== 5alpha-Pregnane-3beta,20alpha-diol monosulfate ==

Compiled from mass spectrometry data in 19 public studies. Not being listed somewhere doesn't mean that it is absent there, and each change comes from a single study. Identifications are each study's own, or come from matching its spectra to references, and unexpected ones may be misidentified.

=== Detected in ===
blood plasma (Homo sapiens) — 10 studies
blood serum (Homo sapiens) — 6 studies
feces (Homo sapiens) — 2 studies
urine (Homo sapiens) — 1 study
colostrum (Homo sapiens) — 1 study
meconium (Homo sapiens) — 1 study
feces (Mus musculus) — 1 study

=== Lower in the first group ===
male vs female participants, mixed healthy and pediatric disease cohort [human blood plasma (EDTA) from a pediatric hospital cohort]: 1.6x (n=79)
estrogen-only hormone therapy vs no hormone use [serum of postmenopausal women]: 1.6x (n=332)
antibiotic treatment vs untreated [feces of female C57BL/6J mice]: quantified only in control (n=8)